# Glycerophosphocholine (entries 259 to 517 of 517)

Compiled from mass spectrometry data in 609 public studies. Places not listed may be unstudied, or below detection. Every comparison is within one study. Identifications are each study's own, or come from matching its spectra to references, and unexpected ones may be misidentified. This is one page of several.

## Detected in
* skin (Mus musculus)  1 study
* blood (Mus musculus)  1 study
* dorsal skin (Mus musculus)  1 study
* B16 cells (Mus musculus)  1 study
* C2C12 cells (Mus musculus)  1 study
* oral squamous cell carcinoma (Mus musculus)  1 study
* MPC-5 cells (Mus musculus)  1 study
* heart left ventricle (Mus musculus)  1 study
* feces (Mus musculus with Rhizopus microsporus)  1 study
* BV-2 cells (Mus musculus)  1 study
* frontal lobe (Mus musculus)  1 study
* 4T1 tumor (Mus musculus)  1 study
* colon (Mus musculus)  1 study
* KPC cells (Mus musculus)  1 study
* MSIE cells (Mus musculus)  1 study
* MC3T3-E1 cells (Mus musculus)  1 study
* intestine (Mus musculus)  1 study
* left ventricle (Mus musculus)  1 study
* CD4+ T cells (Mus musculus)  1 study
* colorectal tumor (Mus musculus)  1 study
* subcutaneous adipose tissue (Mus musculus)  1 study
* lung (Mus musculus)  1 study
* gut contents (Mus musculus)  1 study
* intestinal contents (Mus musculus with Escherichia coli)  1 study
* stomach (Mus musculus)  1 study
* NIH-3T3 cells (Mus musculus)  1 study
* lens (Mus musculus)  1 study
* lens fiber cells (Mus musculus)  1 study
* epididymal white adipose tissue (Mus musculus)  1 study
* visceral white adipose tissue (Mus musculus)  1 study
* CD8-positive T cells (Mus musculus)  1 study
* forebrain (Mus musculus with Toxoplasma gondii)  1 study
* embryonic stem cells (Mus musculus)  1 study
* prostate (Mus musculus)  1 study
* placenta (Mus musculus)  1 study
* fetal serum (Mus musculus)  1 study
* entorhinal cortex (Mus musculus)  1 study
* primary visual cortex (Mus musculus)  1 study
* embryonic fibroblasts (Mus musculus)  1 study
* peritoneal macrophages (Mus musculus)  1 study
* striatum (Mus musculus)  1 study
* blood serum (Mus musculus with Babesia microti)  1 study
* articular cartilage (Mus musculus)  1 study
* Hoxb8-ER immortalized myeloid progenitors (Mus musculus)  1 study
* post-larva (Mytilus edulis)  1 study
* leaf (Nicotiana tabacum)  1 study
* liver (Oncorhynchus mykiss)  1 study
* blood plasma (Oryctolagus cuniculus)  1 study
* longissimus dorsi muscle (Oryctolagus cuniculus)  1 study
* seed (Oryza sativa)  1 study
* rumen fluid (Ovis aries)  1 study
* feces (Ovis aries)  1 study
* rumen contents (Ovis aries)  1 study
* milk (Ovis aries)  1 study
* rhizome (Paris fargesii)  1 study
* rhizome (Paris forrestii)  1 study
* rhizome (Paris polyphylla)  1 study
* rhizome (Paris polyphylla var. yunnanensis)  1 study
* mycelium (Penicillium italicum)  1 study
* mycelium (Pholiota adiposa)  1 study
* flower (Piper sarmentosum)  1 study
* fruit (Piper sarmentosum)  1 study
* stem (Piper sarmentosum)  1 study
* root (Prunus mume with Prunus persica)  1 study
* root (Prunus mume)  1 study
* cultured cells (Pseudo-nitzschia multistriata)  1 study
* brain (Rattus norvegicus)  1 study
* colon (Rattus norvegicus)  1 study
* lung (Rattus norvegicus)  1 study
* kidney (Rattus norvegicus)  1 study
* urine (Rattus norvegicus)  1 study
* left ventricle (Rattus norvegicus)  1 study
* INS-1 cells (Rattus norvegicus)  1 study
* CTX TNA2 cells (Rattus norvegicus)  1 study
* NRK-49F cells (Rattus norvegicus)  1 study
* intestinal contents (Salmo salar)  1 study
* intestine (Seriola dumerili)  1 study
* midgut (Sesamia inferens)  1 study
* liver (Silurus meridionalis)  1 study
* leaf (Solanum lycopersicum)  1 study
* fruit (Solanum lycopersicum)  1 study
* tuber (Solanum tuberosum)  1 study
* leaf (Solanum tuberosum with Phytophthora infestans)  1 study
* cultured cells (Staphylococcus aureus)  1 study
* colon contents (Sus scrofa)  1 study
* cecal content (Sus scrofa)  1 study
* endometrium (Sus scrofa)  1 study
* jejunum (Sus scrofa)  1 study
* placenta (Sus scrofa)  1 study
* longissimus dorsi muscle (Sus scrofa)  1 study
* feces (Sus scrofa)  1 study
* ileum (Sus scrofa)  1 study
* Sertoli cells (Sus scrofa)  1 study
* jejunal contents (Sus scrofa)  1 study
* larva (Thitarodes xiaojinensis with Ophiocordyceps sinensis)  1 study
* feces (Trachemys scripta elegans)  1 study
* fruiting body (Tremella fuciformis)  1 study
* grain (Triticum aestivum)  1 study
* semen (Tursiops truncatus)  1 study
* seminal plasma (Tursiops truncatus)  1 study
* mycelium (Verticillium dahliae)  1 study
* seed (Vicia faba)  1 study
* flower (Vitex negundo)  1 study
* stem (Vitex negundo)  1 study
* leaf (Vitex negundo)  1 study
* cultured cells (Yarrowia lipolytica)  1 study
* leaf (Zea mays)  1 study
* fermented mung bean sour liquid (microbial community with Vigna radiata)  1 study
* salt marsh sediment (microbial community)  1 study
* soil (microbial community)  1 study
* soil (microbial community with Glycine max)  1 study
* rhizosphere soil (microbial community with Zea mays)  1 study
* rhizosphere soil (microbial community with Carthamus tinctorius)  1 study
* supragingival dental plaque (microbial community with Homo sapiens)  1 study
* hindgut (microbial community with Bombus terrestris)  1 study
* rhizosphere soil (microbial community with Glycine max)  1 study

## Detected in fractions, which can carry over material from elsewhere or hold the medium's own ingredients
* cultured cells, culture medium (Akkermansia muciniphila)  1 study
* root exudates (Brassica rapa)  1 study
* duodenum, mucus (Camelus bactrianus)  1 study
* jejunum, mucus (Camelus bactrianus)  1 study
* ileum, mucus (Camelus bactrianus)  1 study
* culture medium (Enterobacter ludwigii)  1 study
* cultured cells, culture medium (Enterococcus faecalis)  1 study
* cultured cells, culture medium (Enterococcus faecium)  1 study
* fruit, extracellular vesicles (Hippophae rhamnoides)  1 study
* PANC-1 cells, culture medium (Homo sapiens)  1 study
* End1/E6E7 cells, culture medium (Homo sapiens with Gardnerella vaginalis)  1 study
* adipocytes, culture medium (Homo sapiens)  1 study
* gastric cancer organoids, culture medium (Homo sapiens)  1 study
* red blood cells, erythrocytes (Homo sapiens)  1 study
* MSIE cells, culture medium (Mus musculus)  1 study
* cultured cells, culture medium (Myxococcus xanthus)  1 study
* cultured cells, culture medium (Proteus mirabilis)  1 study
* root, root exudate (Prunus persica)  1 study
* cultured cells, culture medium (Rhizopus microsporus)  1 study
* cultured cells, culture medium (Saccharomyces cerevisiae)  1 study
* cultured cells, culture medium (Staphylococcus aureus)  1 study
* cultured cells, culture medium (Streptomyces sp. HU2014)  1 study
* cultured cells, culture medium (Trypanosoma congolense)  1 study
* culture medium (Trypanosoma congolense)  1 study
* in vitro gut fermenter, ascending colon compartment, culture medium (microbial community)  1 study
* anaerobic digester, supernatant (microbial community)  1 study

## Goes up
* human A549 lung carcinoma cells; Newcastle disease virus infection (MOI 3, 24 h) vs mock: 2.1x (n=5)
* human A549 lung adenocarcinoma cells; influenza A H1N1 (WSN) infection vs mock: 4x (n=6)
* mouse B16 melanoma cells; DFMO vs untreated: 2x (n=7)
* blood plasma of adults; treatment-non-responsive rheumatoid arthritis vs healthy: 2.3x (n=10)
* blood plasma of adults; rheumatoid arthritis responding to TNF inhibitors vs healthy: 2.2x (n=10)
* EDTA blood plasma of adults; transplant recipients at acute GvHD onset vs healthy sibling donors: 2x (n=12)
* blood serum of LPS-treated mice; high-fat diet vs normal diet, both with LPS: 1.6x (n=6)
* blood serum of Wistar rats; alcohol dependence with 24 h withdrawal vs water controls: 1.8x (n=8)
* human blood serum from fasting adults; type 2 diabetes vs healthy: 1.6x (n=20)
* brain of ICR mice; Coxsackievirus A6 infection (5 dpi) vs uninfected: 1.9x (n=6)
* cecal contents of mice; intestinal Muc2 knockout vs wild type, both with cerulein-induced acute pancreatitis: 2x (n=5)
* human corneal epithelial cells; blue-light exposure vs control: 1.8x (n=6)
* Mesotaenium endlicherianum SAG 12.97 cells grown on solid medium; UV-B for 2 h vs control light at 2 h: 3.3x (n=3)
* Mesotaenium endlicherianum SAG 12.97 cells grown on solid medium; UV-B for 3 h vs control light at 3 h: 4.2x (n=3)
* Mesotaenium endlicherianum SAG 12.97 cells grown on solid medium; 3 h UV-B vs control light, at 4 h: 3.3x (n=3)
* Mesotaenium endlicherianum SAG 12.97 cells grown on solid medium; 3 h UV-B vs control light, at 5 h: 2.8x (n=3)
* Mesotaenium endlicherianum SAG 12.97 cells grown on solid medium; 3 h UV-B vs control light, at 6 h: 2.3x (n=3)
* embryos of developing Juglans mandshurica fruit; 50 vs 30 days after pollination: 4.2x (n=3)
* embryos of developing Juglans mandshurica fruit; 70 vs 30 days after pollination: 37x (n=3)
* embryos of developing Juglans mandshurica fruit; 90 vs 30 days after pollination: 180x (n=3)
* culture supernatant of human End1/E6E7 endocervical epithelial cells; live G. vaginalis (24 h) vs untreated: 2.8x (n=3)
* feces of mice; pseudorabies virus infection (2 dpi) vs uninfected: 4.2x (n=4)
* feces of female C57BL/6J mice; antibiotic treatment vs untreated: 1.9x (n=8)
* fruit of cultivated strawberry (Fragaria x ananassa 'Benihoppe'); white vs full red stage, FaCMT3 mutant fruit: 2.7x (n=6)
* hearts of 15-week-old male FVB mice; ERRα knockout vs wild type: 1.8x (n=8)
* hearts of 15-week-old male FVB mice; ErbB2 knock-in plus ERRα knockout vs wild type: 2.5x (n=8)
* hearts of 15-week-old male FVB mice; ErbB2 knock-in plus ERRα knockout vs ErbB2 knock-in alone: 2.1x (n=8)
* human Hep-G2 hepatoblastoma cells; simvastatin (2 h) vs DMSO vehicle: 1.5x (n=4)
* human IOBA-NHC conjunctival epithelial cells; hyperosmotic 380 mOsm vs 280 mOsm control (24 h): 4.8x (n=5)
* human IOBA-NHC conjunctival epithelial cells; hyperosmotic 480 mOsm vs 280 mOsm control (24 h): 8.7x (n=5)
* left kidneys of male C57BL/6J mice; unilateral ureteral obstruction (14 days) vs sham, Insig1 flox/flox controls: 2.1x (n=5)
* left kidneys of male C57BL/6J mice; unilateral ureteral obstruction (14 days) vs sham, proximal tubule Insig1 knockout: 32x (n=5)
* leaves of Zea mays B73 seedlings; PEG-6000 osmotic stress (48 h) vs before treatment: 4.4x (n=3)
* leaves of Zea mays B73 seedlings; PEG-6000 osmotic stress (96 h) vs before treatment: 2.2x (n=3)
* leaves of field-grown Vitis vinifera 'Malvasia Fina' vines; esca scorched vs chlorotic leaves: 1.7x (n=6)
* hot-water extracts of tea shoots (one bud with three leaves) of Camellia sinensis cultivar Fuding Dabaicha; white tea vs green tea processing: 1.6x (n=6)
* hot-water extracts of tea shoots (one bud with three leaves) of Camellia sinensis cultivar Fuding Dabaicha; white tea vs black tea processing: 2.9x (n=6)
* hot-water extracts of tea shoots (one bud with three leaves) of Camellia sinensis cultivar Fuding Dabaicha; 12 h withering vs fresh leaves: 2.4x (n=3)
* hot-water extracts of tea shoots (one bud with three leaves) of Camellia sinensis cultivar Fuding Dabaicha; 24 h withering vs fresh leaves: 2x (n=3)
* hot-water extracts of tea shoots (one bud with three leaves) of Camellia sinensis cultivar Fuding Dabaicha; white tea (36 h withering, dried) vs fresh leaves: 1.7x (n=3)
* liver of C57BL/6J mice; Ace2 knockout vs wild type: 2.7x (n=5)
* liver of male C57BL/6J mice; Malus hupehensis leaf extract (1.68 g/kg, 10 days) vs saline, both with carbon tetrachloride-induced liver injury: 1.8x (n=7)
* primary mammary epithelial cells of dairy cows expanded in culture; complete medium vs medium lacking all essential amino acids (6 h): 1.6x (n=6)
* human NCI-H2452 pleural mesothelioma cells; NF2 knockout vs control sgRNA: 2.5x (n=6)
* kernels of Chinese chestnut (Castanea mollissima) nuts stored at 2 °C; 6 months vs 0 months of storage at 2 °C, cultivar Yanlong: 1.5x (n=3)
* human PC-3M prostate cancer cells; KMT9α siRNA knockdown vs control siRNA (72 h): 2.1x (n=6)
* thioglycolate-elicited peritoneal macrophages of mice, adherence-purified in culture; M1 polarization with LPS ± IFN-γ (12 h) vs unpolarized: 8.8x (n=6)
* thioglycolate-elicited peritoneal macrophages of mice, adherence-purified in culture; M1 polarization with LPS ± IFN-γ (12 h) vs unpolarized, both after GABA: 2.9x (n=6)
* mouse RAW 264.7 macrophage cells; DMXAA (16 h) vs unstimulated: 2x (n=3)
* rhizosphere soil of flowering safflower (Carthamus tinctorius) in field plots in Yunnan; tobacco–safflower rotation at Longpan vs soybean–safflower rotation at Chenghai: 12x (n=6)
* rhizosphere soil of flowering safflower (Carthamus tinctorius) in field plots in Yunnan; apple orchard intercropping at Lijiang vs soybean–safflower rotation at Chenghai: 7.4x (n=6)
* root graft interface of Prunus mume 'Longyan' grafted plants; Prunus mume rootstock vs Prunus persica rootstock: 3.7x (n=6)
* roots of Cucurbita pepo cv. Xinhu 105 seedlings; 200 mM NaCl vs water (1 day): 1.9x (n=3)
* developing seeds of Vicia faba; 45 vs 30 days after anthesis, grain cultivar QiDou No.2: 9.7x (n=6)
* developing seeds of Vicia faba; 45 vs 30 days after anthesis, vegetable cultivar TongCanXian No.7: 8.9x (n=6)
* developing grains of field-grown Oryza sativa; 14 vs 10 days after flowering, cultivar 9311: 1.8x (n=4)
* developing grains of field-grown Oryza sativa; 42 vs 28 days after flowering, cultivar Nipponbare: 1.6x (n=4)
* developing grains of field-grown Oryza sativa; 14 vs 10 days after flowering, cultivar Nongken 58: 2x (n=4)
* developing grains of field-grown Oryza sativa; 42 vs 28 days after flowering, cultivar Nongken 58: 1.7x (n=4)
* developing grains of field-grown Oryza sativa; 28 vs 14 days after flowering, cultivar Qingfengai: 2x (n=4)
* mature grains of Amaranthus cruentus; cultivar Hopi Red Dye vs Golden Giant: 1.7x (n=3)
* abdominal subcutaneous adipose tissue of C57BL/6J mice; high-fat diet vs normal diet, both with vehicle: 1.6x (n=6)
* magnet-purified trophozoite-stage Plasmodium falciparum 3D7-infected human red blood cells; NITD246 (2.5 h) vs DMSO: 3.4x (n=3)
* magnet-purified trophozoite-stage Plasmodium falciparum 3D7-infected human red blood cells; NITD246 vs its inactive analogue (2.5 h): 2.1x (n=6)

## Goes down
* blood plasma of adults; malaria infection vs healthy: 4.4x (n=7)
* blood serum of adult female C57BL/6 mice; 150 g/kg wheat germ extract diet vs control diet (12 weeks): 1.9x (n=8)
* serum of male ApoE-/- mice fed a high-choline diet; nano-functionalized LGG (PDMF@LGG) vs saline, on high-choline diet: 2.5x (n=3)
* blood serum of adults; anemia of chronic renal failure vs healthy controls: 3x (n=20)
* blood serum of male mice on a 60% high-fat diet; ApcMin/+ vs wild type, both on a high-fat diet: 2.1x (n=6)
* venous blood serum of healthy adult men; after maximal exercise vs at rest, untrained men: 1.7x (n=7)
* venous blood serum of healthy adult men; after maximal exercise vs at rest, endurance athletes: 1.6x (n=11)
* venous blood serum of healthy adult men; after maximal exercise vs at rest, sprinters: 1.8x (n=8)
* human blood serum; traumatic intracerebral hemorrhage vs controls: 3.8x (n=10)
* fasting blood serum from adults; diabetic kidney disease vs controls: 2.4x (n=8)
* serum of Sprague-Dawley rats; podophyllotoxin (20 mg/kg/day) vs control: 1.9x (n=7)
* serum of Sprague-Dawley rats; forced-swimming fatigue vs normal control: 1.8x (n=3)
* serum of female BALB/c mice; Babesia microti infection, 9 days vs non-infected: 1.6x (n=8)
* blood serum of 87-week-old female C57BL/6J mice; calorie restriction (fasted overnight) vs ad libitum feeding (not fasted): 1.8x (n=8)
* brain of ICR mice; Coxsackievirus A6 infection (3 dpi) vs uninfected: 1.9x (n=6)
* cecal content of 7-week-old female C57BL/6 mice; Charles River (hyperparasitemia-susceptible) vs Jackson (resistant) vendor mice: 13x (n=6)
* cecal content of 7-week-old female C57BL/6 mice; Envigo (hyperparasitemia-susceptible) vs Jackson (resistant) vendor mice: 10x (n=6)
* colon tissue of male C57BL/6 mice; DSS-induced colitis vs healthy control: 13x (n=6)
* colorectal tumours of AOM/DSS-treated female C57BL/6J mice; Peptostreptococcus stomatis vs no bacterial intervention: 2x (n=3)
* colorectal tumours of AOM/DSS-treated female C57BL/6J mice; Faecalibacterium prausnitzii plus Peptostreptococcus stomatis vs no bacterial intervention: 3.2x (n=3)
* cells of the halotolerant microalga Chlorella sp. AMC-2 grown in synthetic aquaculture wastewater with 100 µg/L norfloxacin; 15 ppt vs 1 ppt salinity, both with 100 µg/L norfloxacin: 100x (n=3)
* Schizosaccharomyces pombe 972 h- cells grown in EMM2 minimal medium; 0.02% glucose (starvation) vs 2% glucose: 1.7x (n=3)
* Schizosaccharomyces pombe 972 h- cells grown in EMM2 minimal medium; 0.03% glucose vs 2% glucose: 2x (n=3)
* Schizosaccharomyces pombe 972 h- cells grown in EMM2 minimal medium; 0.04% glucose vs 2% glucose: 2.1x (n=3)
* wild-type Schizosaccharomyces pombe 972 h- cells grown in EMM2 medium; 15 min nitrogen starvation vs before starvation: 7.6x (n=3)
* wild-type Schizosaccharomyces pombe 972 h- cells grown in EMM2 medium; 30 min nitrogen starvation vs before starvation: 5.3x (n=3)
* wild-type Schizosaccharomyces pombe 972 h- cells grown in EMM2 medium; 60 min nitrogen starvation vs before starvation: 7.6x (n=3)
* human erythroblasts differentiated in culture from cord blood CD34+ cells; 0.2 µM DZNep (4 days) vs DMSO: 5.2x (n=3)
* hemolymph plasma of Pacific white shrimp (Litopenaeus vannamei); Vibrio parahaemolyticus challenge vs saline, both with control dsRNA: 2.1x (n=6)
* human Hep-G2 hepatoblastoma cells; antimycin A (2 h) vs DMSO vehicle: 2.5x (n=4)
* leaves of 5-6-week-old Arabidopsis thaliana plants; ino80 mutant vs wild type, 0 h after inoculation: 2.8x (n=6)
* leaves of 5-6-week-old Arabidopsis thaliana plants; ino80 mutant vs wild type, 6 h after Botrytis cinerea inoculation: 1.9x (n=6)
* leaves of Zea mays B73 seedlings; 48 h re-watering vs 96 h PEG-6000 osmotic stress: 3.6x (n=3)
* infiltrated local rosette leaves of 4-5-week-old Arabidopsis thaliana Col-0 plants; virulent Psm ES4326 vs mock infiltration (48 h), local leaves: 7.1x (n=6)
* hot-water extracts of tea shoots (one bud with three leaves) of Camellia sinensis cultivar Fuding Dabaicha; black tea vs green tea processing: 1.7x (n=6)
* leaves of potato (Solanum tuberosum) plantlets; P. infestans 96 hpi vs before inoculation, resistant cultivar Ziyun No.1: 1.7x (n=6)
* liver of C57BL/6 mice; postnatal day 56 vs postnatal day 21, vehicle-treated: 1.6x (n=6)
* immortalized mouse small intestinal epithelial (MSIE) cells; 2 mM butyrate (2 days) vs untreated: 1.9x (n=4)
* culture medium (<3 kDa fraction) of immortalized mouse small intestinal epithelial (MSIE) cells; 2 mM butyrate (2 days) vs untreated: 1.5x (n=4)
* kernels of Chinese chestnut (Castanea mollissima) nuts stored at 2 °C; browning-resistant Yanshanzaofeng vs browning-susceptible Yanlong, after 6 months at 2 °C: 2.1x (n=3)
* pancreatic tissue from patients with pancreatic ductal adenocarcinoma; PDAC tumor vs non-tumor pancreatic tissue: 1.7x (n=33)
* dorsolateral prostate lobes of 24-week-old FVB mice; Hi-MYC vs wild type, both on control diet: 2.2x (n=6)
* dorsolateral prostate lobes of 24-week-old FVB mice; Hi-MYC vs wild type, both on high-fat diet: 1.7x (n=6)
* developing seeds of Vicia faba; vegetable cultivar TongCanXian No.7 vs grain cultivar QiDou No.2, both at 45 days after anthesis: 3.5x (n=6)
* seminal plasma of men; gonadotropin-treated idiopathic hypogonadotropic hypogonadism vs healthy: 1.9x (n=13)
* skin biopsies from the lower leg of older human adults; acute wound edge day 1 vs unwounded skin: 1.7x (n=13)
* tubers of 'Tiegun' yam (Dioscorea polystachya); 120 vs 90 days after planting: 1.8x (n=6)
* tubers of 'Tiegun' yam (Dioscorea polystachya); 150 vs 90 days after planting: 2.5x (n=6)
* tubers of 'Tiegun' yam (Dioscorea polystachya); 180 vs 90 days after planting: 5.7x (n=6)

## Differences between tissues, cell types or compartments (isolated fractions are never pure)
* cerebral cortex of adult crab-eating macaques; anterior insular cortex vs parietal cortex: 1.5x higher (n=5)
* Vitex negundo; flower vs leaf: 1.8x higher (n=3)
* culture supernatant from the transverse colon compartment of a SHIME in vitro gut fermenter inoculated with human feces vs culture supernatant from the ascending colon compartment of a SHIME in vitro gut fermenter inoculated with human feces; transverse colon vs ascending colon compartment: 13x lower (n=26)
* Mus musculus; liver vs dorsal skin, both after ethanol alone: 2.8x higher (n=3)